Title: Metabolites detected in yak (Bos grunniens) rumen fluid by positive-mode LC-MS

Yaks were fed diets at three energy levels, and rumen fluid taken by oral stomach tube was analysed by untargeted reverse-phase liquid chromatography with tandem mass spectrometry in positive ion mode. Rumen fluid mixes feed residues, products of microbial fermentation and host secretions. Names from all diets are pooled into one list without amounts.

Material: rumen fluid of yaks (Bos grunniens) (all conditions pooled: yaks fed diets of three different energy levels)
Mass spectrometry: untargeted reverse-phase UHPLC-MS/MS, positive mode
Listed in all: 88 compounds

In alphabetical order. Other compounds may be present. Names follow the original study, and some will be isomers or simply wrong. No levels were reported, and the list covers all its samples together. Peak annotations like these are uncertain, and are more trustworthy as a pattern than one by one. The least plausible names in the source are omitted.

1,3-Diaminopropane
1-Methyladenine
1-Methyladenosine
1-Methylguanosine
2-Methylbutyrylcarnitine
3'-AMP
3-Hydroxy-3-methylglutaric acid
5'-Methylthioadenosine
Ala-Leu
Ala-Pro
Cadaverine
CAR 2:0
Choline
Cyclo(Pro-Val)
dAMP
Deoxyadenosine
Dihydrothymine
Dihydrouracil
gamma-Glu-Leu
gamma-Glu-Phe
gamma-Glu-Val
Gln-Ala
Glu-Ala
Glu-Leu
Glu-Phe
Glu-Pro
Glu-Trp
Gly-Ile
Gly-Leu
Gly-Phe
Gly-Tyr
Glycerophosphocholine
Guanine
Guanosine
Histamine
Indole-3-acetic acid
Isoleucine
Leu-Leu
Leu-Val
LPC 16:0
LPC 18:1
LPC 18:2
Lysine
Methionine
Methionine sulfoxide
Methylimidazoleacetic acid
N-Acetylmuramic acid
N1-Acetylspermidine
N2-Acetylornithine
N6-Acetyllysine
Ornithine
Pantothenic acid
Phe-Ala
Phe-Glu
Phe-Leu
Phe-Pro
Phe-Thr
Pipecolic acid
Pro-Asn
Pro-Asp
Pro-Leu
Pro-Met
Pro-Pro
Proline
Pyridoxal
Pyroglutamic acid
Pyropheophorbide a
Riboflavin
Ser-Ile
Ser-Leu
Ser-Tyr
Spermidine
Spermine
Sphinganine
Stachydrine
Thr-Phe
Thr-Pro
Thymine
Tyr-Glu
Tyr-Pro
Tyramine
Tyrosine
Uracil
Urocanic acid
Val-Pro
Val-Val
Valine
Xanthurenic acid

Amines formed by microbial decarboxylation of amino acids stand out, including cadaverine, histamine and tyramine, alongside the polyamines spermidine and spermine. Many dipeptides appear, consistent with microbial protein breakdown. Feed-derived compounds include the plant betaine stachydrine and the chlorophyll degradation product pyropheophorbide a, and N-acetylmuramic acid points to bacterial cell walls.